Title: Positive-mode LC-MS metabolites in culture supernatant of patient-derived human gastric cancer organoids on chip

Spent culture medium was taken from patient-derived gastric cancer organoids grown alone on a microfluidic chip without drug treatment. This medium carries leftover nutrients from the formulation together with products released by the cells. Reversed-phase LC-MS in positive ion mode captures amino acids, acylcarnitines, lysophosphatidylcholines and other basic or neutral compounds.

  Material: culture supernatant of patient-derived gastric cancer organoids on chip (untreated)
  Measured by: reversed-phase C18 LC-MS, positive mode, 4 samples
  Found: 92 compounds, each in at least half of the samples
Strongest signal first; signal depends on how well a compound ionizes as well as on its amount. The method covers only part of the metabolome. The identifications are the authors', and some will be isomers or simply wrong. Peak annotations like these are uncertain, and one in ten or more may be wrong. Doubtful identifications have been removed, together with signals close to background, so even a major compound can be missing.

  Leucine
  Phenylalanine
  Valine
  Tyrosine
  Tryptophan
  Betaine
  Creatine
  Choline
  Proline
  Creatinine
  Hypoxanthine
  Methionine
  LPC 18:1
  Nicotinamide
  LPC 18:0
  CAR 2:0
  Isovalerylcarnitine
  Carnitine
  CAR 3:0
  Kynurenine
  Glutamine
  Pro-Hyp
  gamma-Glu-Leu
  4-Hydroxyproline
  Lysine
  Pyridoxine
  Citrulline
  N-Acetylserine
  gamma-Glu-Val
  LPC 14:0
  Ornithine
  Guanosine
  Glycerophosphocholine
  Arginine
  Cytidine
  CAR 6:0
  Kynurenic acid
  Sphingosine
  gamma-Glu-Phe
  CAR 16:0
  CAR 18:1
  Spermidine
  LPC O-16:0
  Spermine
  N-Acetylgalactosamine
  LPC 20:2
  CAR 4:0;OH
  N-Acetyllysine
  N6,N6-Dimethyllysine
  LPE 20:4
  1-Methyladenosine
  Nicotinic acid
  CAR 18:0
  CAR 16:1
  Gly-Leu
  CAR 14:0
  gamma-Glu-Glu
  Sphinganine
  Taurine
  Asp-Phe
  Phe-Val
  CAR 14:1
  N6-Carboxymethyllysine
  LPC O-18:0
  CAR 8:0
  CAR 10:0
  5'-Methylthioadenosine
  Leu-Ile
  gamma-Glu-Gln
  Biotin
  Pro-Ala
  CAR 12:0
  Riboflavin
  Cystine
  Leu-Val
  N1,N12-Diacetylspermine
  Phe-Gly
  CAR 18:2
  Tyr-Lys
  N6-Methyladenosine
  AMP
  Pro-Tyr
  CAR 20:4
  Lys-Leu
  N-Acetylarginine
  Asp-Trp
  2-Methylguanosine
  Arg-Phe
  Asn-Gly
  N1,N8-Diacetylspermidine
  MG 18:1
  MG 16:0

Amino acids dominate, led by leucine and phenylalanine, followed by valine, tyrosine and tryptophan. Choline, betaine, creatine and nicotinamide also rank high, alongside a series of acylcarnitines and lysophosphatidylcholines. Most of the top entries are medium nutrients, so their ranks mainly reflect the formulation and how well each compound ionizes.